Acetone

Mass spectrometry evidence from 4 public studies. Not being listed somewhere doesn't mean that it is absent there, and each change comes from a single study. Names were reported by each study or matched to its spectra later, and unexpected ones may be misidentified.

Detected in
* feces (Homo sapiens)	1 study
* fruiting body (Tuber magnatum)	1 study
* cheese (microbial community with Bos taurus)	1 study

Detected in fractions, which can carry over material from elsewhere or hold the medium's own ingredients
* cultured cells, headspace volatiles (Klebsiella pneumoniae)	1 study

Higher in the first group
* ripening day 31 vs day 7, complete community, in model smear-ripened cheese made from pasteurized cow's milk with a defined yeast and bacterial community: 8.6x (n=3, technical repeats)